**Tunicamycin versus solvent control in roots of Arabidopsis ire1a ire1b seedlings complemented with IRE1A: lipid changes**

A line in which the Arabidopsis ire1a ire1b double mutant has been complemented with a wild-type IRE1A gene was grown in vitro for 14 days on medium with tunicamycin or DMSO. Roots were then harvested for lipidomics. Tunicamycin inhibits N-glycosylation in the endoplasmic reticulum and triggers ER stress. IRE1 is an ER stress sensor whose RNase activity drives part of the unfolded protein response.

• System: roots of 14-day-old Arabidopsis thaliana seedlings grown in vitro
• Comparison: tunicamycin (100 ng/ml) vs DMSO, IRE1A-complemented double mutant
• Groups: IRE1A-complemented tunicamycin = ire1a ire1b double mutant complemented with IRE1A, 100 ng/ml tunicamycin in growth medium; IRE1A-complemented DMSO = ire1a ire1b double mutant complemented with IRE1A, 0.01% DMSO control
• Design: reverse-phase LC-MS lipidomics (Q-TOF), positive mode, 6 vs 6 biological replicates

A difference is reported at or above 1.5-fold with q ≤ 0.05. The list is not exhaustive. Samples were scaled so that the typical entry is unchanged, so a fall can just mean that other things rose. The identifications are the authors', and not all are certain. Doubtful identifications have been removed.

Of 90 compounds tested, 12 were higher and 7 lower in “IRE1A-complemented tunicamycin” than in “IRE1A-complemented DMSO”.

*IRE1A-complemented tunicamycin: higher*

| Metabolite | Factor |
| --- | --- |
| PG 34:1 | 4.4× |
| LPE 18:2 | 2.8× |
| PE 34:1 | 2.1× |
| PG 34:2 | 2.1× |
| PE 36:2 | 2× |
| PE 36:4 | 1.9× |
| PG 34:3 | 1.9× |
| PE 34:3 | 1.8× |
| PE 36:3 | 1.7× |
| PE 34:2 | 1.7× |
| PE 36:6 | 1.6× |
| PE 36:5 | 1.6× |

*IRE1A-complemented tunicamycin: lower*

| Metabolite | Factor |
| --- | --- |
| TG 18:1_18:1_18:1 | 5.1× |
| TG 16:0_18:1_18:1 | 3.7× |
| TG 18:1_18:1_18:2 | 3.3× |
| TG 16:0_18:1_18:2 | 2.8× |
| TG 18:0_18:1_18:1 | 2× |
| TG 16:0_18:0_18:1 | 1.7× |
| TG 16:0_16:0_18:1 | 1.6× |

Membrane phospholipids rise, namely several PE and PG species and LPE 18:2, with PG 34:1 up most. At the same time, a set of oleate (18:1)-containing triacylglycerols falls, most strongly TG 18:1_18:1_18:1.